# Metabolite levels in A2780/DDP ovarian cancer cells after THEMIS2 knockdown, cisplatin, or both (negative-ion LC-MS)

Cisplatin-resistant A2780/DDP human ovarian cancer cells were left untreated, transfected with siRNA against THEMIS2, exposed to 10 µM cisplatin for 24 h, or transfected and then exposed to cisplatin. THEMIS2 is a signalling adaptor best known from immune cells that the study links to ovarian cancer progression and cisplatin resistance. Cisplatin kills cells mainly by crosslinking DNA. The untreated group received no control siRNA.

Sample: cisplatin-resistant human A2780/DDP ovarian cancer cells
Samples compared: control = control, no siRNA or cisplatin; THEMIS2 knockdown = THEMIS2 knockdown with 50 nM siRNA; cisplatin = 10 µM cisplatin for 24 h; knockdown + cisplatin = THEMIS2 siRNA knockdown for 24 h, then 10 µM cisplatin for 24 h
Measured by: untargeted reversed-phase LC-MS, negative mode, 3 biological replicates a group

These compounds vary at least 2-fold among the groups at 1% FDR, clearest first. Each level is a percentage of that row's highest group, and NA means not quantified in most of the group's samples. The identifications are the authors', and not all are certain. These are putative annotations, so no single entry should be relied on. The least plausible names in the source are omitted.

N-Acetylglucosamine: control = 70, THEMIS2 knockdown = 100, cisplatin = 12, knockdown + cisplatin = 13; 2-Aminoadipic acid: control = 100, THEMIS2 knockdown = 97, cisplatin = 16, knockdown + cisplatin = 10; Cystathionine: control = 100, THEMIS2 knockdown = 93, cisplatin = 15, knockdown + cisplatin = 40; Glyceric acid: control = 55, THEMIS2 knockdown = 100, cisplatin = 12, knockdown + cisplatin = 12; LPI 18:0: control = 43, THEMIS2 knockdown = 100, cisplatin = 10, knockdown + cisplatin = 6; Folinic acid: control = 100, THEMIS2 knockdown = 37, cisplatin = 29, knockdown + cisplatin = 17; Ketoleucine: control = 35, THEMIS2 knockdown = 16, cisplatin = 100, knockdown + cisplatin = 96; Pyroglutamic acid: control = 64, THEMIS2 knockdown = 100, cisplatin = 39, knockdown + cisplatin = 37; Orotic acid: control = 55, THEMIS2 knockdown = 100, cisplatin = 34, knockdown + cisplatin = 23; LPC 16:0: control = 100, THEMIS2 knockdown = 76, cisplatin = 31, knockdown + cisplatin = 33; N-Acetylglucosamine 1-phosphate: control = 38, THEMIS2 knockdown = 44, cisplatin = 95, knockdown + cisplatin = 100; Biotin: control = 80, THEMIS2 knockdown = 29, cisplatin = 89, knockdown + cisplatin = 100; Glu-Gly: control = 100, THEMIS2 knockdown = 76, cisplatin = 30, knockdown + cisplatin = 51; Isocitric acid: control = 44, THEMIS2 knockdown = 100, cisplatin = 58, knockdown + cisplatin = 91; 2-Hydroxyglutaric acid: control = 75, THEMIS2 knockdown = 100, cisplatin = 40, knockdown + cisplatin = 34; LPE 18:0: control = 100, THEMIS2 knockdown = 59, cisplatin = 35, knockdown + cisplatin = 46; Malic acid: control = 100, THEMIS2 knockdown = 37, cisplatin = 96, knockdown + cisplatin = 94.

Much of the variation separates the two cisplatin-treated groups from the two groups without cisplatin. Cystathionine, 2-aminoadipic acid and N-acetylglucosamine are high without cisplatin and low with it, while ketoleucine follows the reverse pattern. Knockdown alone lowers a few compounds, such as folinic acid and malic acid.